Small-molecule profile of cultured Phaeodactylum tricornutum cells from four strains under control conditions

Cultures of four strains of the model marine diatom Phaeodactylum tricornutum were grown in nutrient-enriched natural seawater at 18 °C under a light-dark cycle. One strain has the triradiate cell shape and the others are fusiform. These control cultures received sterile-filtered seawater in place of water conditioned by the copepod grazer Acartia tonsa. Whole cells were extracted with cold methanol/acetonitrile/water and analysed by untargeted reverse-phase LC-MS/MS.

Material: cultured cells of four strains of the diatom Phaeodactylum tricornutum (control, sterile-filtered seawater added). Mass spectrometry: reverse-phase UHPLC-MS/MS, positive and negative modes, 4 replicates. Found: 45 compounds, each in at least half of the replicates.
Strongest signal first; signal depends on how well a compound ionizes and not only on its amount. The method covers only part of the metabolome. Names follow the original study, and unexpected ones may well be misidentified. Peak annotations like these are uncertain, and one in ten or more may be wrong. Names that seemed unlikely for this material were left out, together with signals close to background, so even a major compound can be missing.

1. LPC 16:1
2. Betaine
3. EPA
4. Dimethylsulfoniopropionate
5. Fucoxanthin
6. Pheophorbide A
7. LPC 16:0
8. Choline
9. Proline
10. Leucine
11. MG 14:0
12. CAR 2:0
13. PC 16:0_18:3
14. Isoleucine
15. MG 18:3
16. Adenosine
17. MG 18:1
18. MG 18:2
19. Phenylalanine
20. MG 20:4
21. Arginine
22. Glutamic acid
23. Docosahexaenoic acid
24. Arachidonic acid
25. Dimethylglycine
26. MGDG 16:0_16:0
27. alpha-Linolenic acid
28. Nicotinamide
29. Nicotinic acid
30. Arg-Gln
31. Histidine
32. Threonine
33. Cytosine
34. Arg-Leu
35. Ala-Pro
36. Guanine
37. Tryptophan
38. Citrulline
39. Spermidine
40. Hexose
41. Gly-Leu
42. Gly-Phe
43. Ala-Tyr
44. Lys-Leu
45. Ala-Trp

Several of the leading compounds are typical of diatoms: fucoxanthin, the main light-harvesting carotenoid of diatoms; eicosapentaenoic acid (EPA), the signature polyunsaturated fatty acid of this species; and the osmolytes glycine betaine and dimethylsulfoniopropionate. Pheophorbide a is a chlorophyll breakdown product that can also form during extraction. Because each replicate is a different strain, the variation between replicates includes genuine strain differences.